== Trp-Thr ==

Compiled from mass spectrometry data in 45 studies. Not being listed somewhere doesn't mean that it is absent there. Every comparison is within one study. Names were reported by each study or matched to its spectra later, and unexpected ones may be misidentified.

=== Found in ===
- feces (Mus musculus): 5 studies
- feces (Homo sapiens): 2 studies
- liver (Mus musculus): 2 studies
- colon contents (Mus musculus): 2 studies
- intestinal contents (Acrossocheilus fasciatus): 1 study
- cultured cells (Alexandrium pacificum): 1 study
- fruiting body (Auricularia heimuer): 1 study
- cultured cells (Bacillus siamensis): 1 study
- liver (Bos grunniens): 1 study
- jejunal contents (Bos taurus): 1 study
- seed (Chenopodium quinoa): 1 study
- sperm (Crassostrea gigas): 1 study
- oocytes (Crassostrea gigas): 1 study
- intestine (Ctenopharyngodon idella): 1 study
- hindgut (Cyprinus carpio): 1 study
- hindgut (Cyprinus carpio with Aeromonas hydrophila): 1 study
- bulbil (Dioscorea polystachya): 1 study
- cultured cells (Escherichia coli): 1 study
- intestinal contents (Gallus gallus): 1 study
- cecal contents (Gallus gallus): 1 study
- jejunal contents (Gallus gallus): 1 study
- vagina (Homo sapiens): 1 study
- diabetic foot ulcer (Homo sapiens with Staphylococcus aureus): 1 study
- saliva (Homo sapiens): 1 study
- colorectum (Homo sapiens): 1 study
- intestinal contents (Micropterus salmoides): 1 study
- cecal contents (Mus musculus): 1 study
- hepatocellular carcinoma (Mus musculus): 1 study
- colonic contents (Mus musculus): 1 study
- gut contents (Mus musculus): 1 study
- root (Nicotiana tabacum): 1 study
- flower (Piper sarmentosum): 1 study
- fruit (Piper sarmentosum): 1 study
- colon (Rattus norvegicus): 1 study
- fermented vegetable (microbial community with Brassica napus with Allium chrysanthum): 1 study

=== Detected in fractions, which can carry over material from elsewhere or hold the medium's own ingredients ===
- cultured cells, culture medium (Akkermansia muciniphila): 1 study
- cell suspension culture, soluble fraction (Arabidopsis thaliana): 1 study
- cultured cells, culture medium (Enterococcus faecium): 1 study
- cultured cells, culture medium (Lacticaseibacillus rhamnosus): 1 study
- leaf surface, surface exudates (Lactuca sativa with Escherichia coli): 1 study
- cultured cells, culture medium (Rhizopus microsporus): 1 study

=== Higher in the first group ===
- maturation stage (about 175-180 days) vs expansion stage (115 days) — bulbils of field-grown Tiegun yam (Dioscorea polystachya) — 3× (n=6)
- uric acid (6400 µmol/L, 48 h) vs MRS medium alone — conditioned MRS medium of Lacticaseibacillus rhamnosus M2b cultures — 3.2× (n=6)
- fermentation day 5 vs day 0 — Huang Suan fermented vegetable made from young rapeseed pods and Allium chrysanthum — 5.2× (n=3)
- fermentation day 10 vs day 0 — Huang Suan fermented vegetable made from young rapeseed pods and Allium chrysanthum — 4.8× (n=3)
- fermentation day 15 vs day 0 — Huang Suan fermented vegetable made from young rapeseed pods and Allium chrysanthum — 4.4× (n=3)
- fermentation day 20 vs day 0 — Huang Suan fermented vegetable made from young rapeseed pods and Allium chrysanthum — 4.5× (n=3)

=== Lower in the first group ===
- expansion stage (115 days) vs initiation stage (70 days) — bulbils of field-grown Tiegun yam (Dioscorea polystachya) — 3.8× (n=6)